**Polar metabolites of the human red blood cell fraction, negative-ion HILIC LC-MS**

Heparinized venous blood from a single healthy adult was centrifuged at low speed, and the cell pellet was quenched in cold methanol and analysed by HILIC Orbitrap mass spectrometry in negative-ion mode. The pellet is mostly red blood cells, which lack nuclei and mitochondria and make their energy by glycolysis. It also carries white cells and some trapped plasma.

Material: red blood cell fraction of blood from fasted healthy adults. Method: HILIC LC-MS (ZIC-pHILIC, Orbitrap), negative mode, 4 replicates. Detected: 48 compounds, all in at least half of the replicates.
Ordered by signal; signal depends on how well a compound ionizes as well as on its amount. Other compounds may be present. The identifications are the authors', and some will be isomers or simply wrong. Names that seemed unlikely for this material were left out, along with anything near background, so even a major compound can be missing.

1. Diphosphoglyceric acid
2. Uric acid
3. 1,5-Anhydroglucitol
4. Glucose
5. Gluconic acid
6. Leucine
7. Isoleucine
8. Fructose 1,6-bisphosphate
9. Taurine
10. Glutamic acid
11. UDP-glucose
12. GTP
13. Glucose 6-phosphate
14. Phosphoglyceric acid
15. Malic acid
16. Lysine
17. Aspartic acid
18. Citric acid
19. Indoxyl sulfate
20. UDP-N-acetylglucosamine
21. Chenodeoxycholic acid
22. Asparagine
23. Fructose 6-phosphate
24. Citramalic acid
25. Ornithine
26. Hypoxanthine
27. Serine
28. Uridine
29. UMP
30. Glyceric acid
31. myo-Inositol
32. 6-Phosphogluconic acid
33. UDP-glucuronic acid
34. Phosphoenolpyruvic acid
35. 2-Oxoglutaric acid
36. GDP
37. Glycerol 2-phosphate
38. Pentose phosphate
39. UTP
40. Succinic acid
41. Quinic acid
42. Sedoheptulose 7-phosphate
43. N-Acetylaspartic acid
44. GMP
45. CTP
46. Quinolinic acid
47. CDP
48. Guanosine

2,3-Diphosphoglycerate, the red-cell regulator of haemoglobin oxygen affinity, dominates the list. Glycolytic intermediates (fructose 1,6-bisphosphate, glucose 6-phosphate, phosphoglycerate, phosphoenolpyruvate) are prominent, along with 6-phosphogluconate from the pentose phosphate pathway and UDP-sugars. Plasma solutes such as uric acid and glucose are also high, partly because plasma was trapped in the pellet.